**Metabolites in colonic contents of saline-treated control C57BL/6 mice, LC-MS negative mode**

Colonic contents were collected from male C57BL/6 mice that served as controls in a study of an aqueous Artemisia argyi extract and lipopolysaccharide-induced acute lung injury. These mice received no extract over four weeks and then received sterile saline into the trachea instead of lipopolysaccharide, and were sampled eight hours later. Colonic contents mix host secretions, diet residues and products of gut bacteria, so many of the compounds are microbial or dietary in origin.

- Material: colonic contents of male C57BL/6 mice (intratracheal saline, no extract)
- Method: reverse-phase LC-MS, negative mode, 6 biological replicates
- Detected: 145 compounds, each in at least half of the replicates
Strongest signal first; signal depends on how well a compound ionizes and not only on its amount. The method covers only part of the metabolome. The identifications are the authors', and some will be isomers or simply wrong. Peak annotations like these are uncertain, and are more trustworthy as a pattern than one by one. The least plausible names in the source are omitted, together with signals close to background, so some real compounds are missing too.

- 7-Ketodeoxycholic acid
- Ursodeoxycholic acid
- Enterolactone
- Deoxyinosine
- N-Acetylneuraminic acid
- LPG 16:0
- LPE 18:1
- Azelaic acid
- Pantothenic acid
- Phenyllactic acid
- Sebacic acid
- Deoxyuridine
- Taurine
- FA 18:2;O
- LPI 16:0
- Glutamic acid
- 4-Pyridoxic acid
- LPE 18:2
- 2-Hydroxyisocaproic acid
- Hypoxanthine
- Ferulic acid
- Hexuronic acid
- Deoxyguanosine
- 2-Hydroxy-3-methylpentanoic acid
- Hexadecanedioic acid
- 7-Ketolithocholic acid
- Suberic acid
- Succinic acid
- Inositol
- N-Acetylglutamic acid
- 13-HOTrE
- Phenylalanine
- Malic acid
- Undecanedioic acid
- 4-Hydroxyphenyllactic acid
- Tetradecanedioic acid
- Pyruvic acid
- LPE 16:1
- Uric acid
- Isocitric acid
- Pseudouridine
- Nicotinic acid
- 4-Hydroxycinnamic acid
- LPC O-16:0
- Adenine
- Tryptophan
- Pro-Tyr
- 2-Oxobutanoic acid
- Citric acid
- Fucose
- Aspartic acid
- Ala-Gly
- Guanosine
- 2-Hydroxybutyric acid
- Pro-Thr
- Dihydroferulic acid
- LPI 18:1
- Glyceric acid
- Indolelactic acid
- Acetylglycine
- Gly-Ile
- 5-Methyluridine
- Serine
- 3-Hydroxybenzoic acid
- gamma-Glu-Gln
- Ala-Ser
- N-Acetylaspartic acid
- 2-Hydroxyadipic acid
- Glycerophosphoethanolamine
- Glu-Phe
- Ile-Glu
- Thr-Asp
- Glutaric acid
- Ala-Glu
- Leu-Asp
- Gly-Glu
- N-Acetyltyrosine
- Ile-Gly
- 3-Hydroxydodecanoic acid
- N-Acetylphenylalanine
- Glu-Thr
- Ile-Val
- 2-Hydroxy-3-methylbutyric acid
- Alanine
- Ser-Thr
- Val-Ile
- Gly-Phe
- N2-Acetylornithine
- LPE 18:0
- 2-Oxoglutaric acid
- 2-Hydroxyglutaric acid
- Xanthurenic acid
- Leu-Val
- Val-Glu
- Ile-Asp
- Gly-Tyr
- N-Acetylleucine
- Leu-Leu
- Glu-Met
- Thr-Val
- Urocanic acid
- Xanthosine
- Glu-Leu
- N-Acetylvaline
- gamma-Glu-Tyr
- Gln-Ile
- Ala-Val
- Thr-Leu
- Leu-Phe
- p-Cresol glucuronide
- Ala-Ile
- Leu-Ser
- Val-Phe
- Ser-Pro
- Ser-Leu
- Pro-His
- Leu-Gly
- 4-Hydroxyphenylacetic acid
- Imidazolepropionic acid
- p-Cresol sulfate
- Ser-Phe
- Protocatechuic acid
- 3-Hydroxyanthranilic acid
- Ile-Tyr
- Leu-Met
- 4-Hydroxybenzoic acid
- Glu-Lys
- Met-Gly
- Ser-Val
- Ile-Phe
- Gln-Leu
- dTMP
- Leu-Lys
- Pro-Ile
- Phenylpyruvic acid
- Ile-Asn
- Orotic acid
- Val-Tyr
- Leu-Ala
- Gln-Trp
- dCMP
- dGMP
- Trp-Thr
- Glycerol 3-phosphate
- 3,4-Dihydroxyphenylacetic acid

Bile acids lead the list, with 7-ketodeoxycholic acid and ursodeoxycholic acid ranked highest; oxo bile acids such as 7-ketodeoxycholic acid arise from bacterial oxidation of host bile acids in the gut. Enterolactone, a lignan product of gut bacteria, and many short dipeptides from protein digestion also appear. Annotations come from an untargeted database match, so individual isomer assignments, such as among bile acids, are tentative.